== Adenine nucleotides, adenine and NAD+ in human UVW glioblastoma cells after 2-deoxyglucose, metformin and X-irradiation ==

UVW is a human glioblastoma cell line, here engineered to express the bovine noradrenaline transporter so that it can take up the radiopharmaceutical iobenguane (131I-MIBG). Cells were left untreated or given 2-deoxyglucose (a glucose analogue that blocks glycolysis), metformin (a biguanide that inhibits mitochondrial complex I), 3 Gy of X-rays, or combinations, and were harvested 24 h later. Polar metabolites were measured by HILIC LC-MS in positive ion mode.

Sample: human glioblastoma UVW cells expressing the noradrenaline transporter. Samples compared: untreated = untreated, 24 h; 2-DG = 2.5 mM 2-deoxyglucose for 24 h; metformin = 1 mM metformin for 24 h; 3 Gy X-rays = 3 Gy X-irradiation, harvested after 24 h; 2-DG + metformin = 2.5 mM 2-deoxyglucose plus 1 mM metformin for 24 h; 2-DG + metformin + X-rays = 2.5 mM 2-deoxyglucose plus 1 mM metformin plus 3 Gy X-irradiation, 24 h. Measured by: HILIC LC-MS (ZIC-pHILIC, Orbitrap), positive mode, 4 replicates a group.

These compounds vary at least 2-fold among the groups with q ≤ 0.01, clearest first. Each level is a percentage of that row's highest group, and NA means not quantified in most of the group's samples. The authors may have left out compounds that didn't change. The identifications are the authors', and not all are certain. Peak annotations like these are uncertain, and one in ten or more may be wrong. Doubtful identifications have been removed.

• Adenine	untreated = 68, 2-DG = 33, metformin = 100, 3 Gy X-rays = 50, 2-DG + metformin = 19, 2-DG + metformin + X-rays = 17
• AMP	untreated = 98, 2-DG = 23, metformin = 100, 3 Gy X-rays = 73, 2-DG + metformin = 55, 2-DG + metformin + X-rays = 53
• ATP	untreated = 100, 2-DG = 42, metformin = 70, 3 Gy X-rays = 99, 2-DG + metformin = 30, 2-DG + metformin + X-rays = 23
• ADP	untreated = 100, 2-DG = 33, metformin = 85, 3 Gy X-rays = 98, 2-DG + metformin = 53, 2-DG + metformin + X-rays = 47
• NAD+	untreated = 88, 2-DG = 74, metformin = 97, 3 Gy X-rays = 100, 2-DG + metformin = 50, 2-DG + metformin + X-rays = 47

ATP, adenine and NAD+ are lowest in the two combination groups, while X-irradiation alone leaves ATP and ADP close to untreated levels. AMP and ADP are lowest with 2-deoxyglucose alone. Only a small panel of compounds was reported.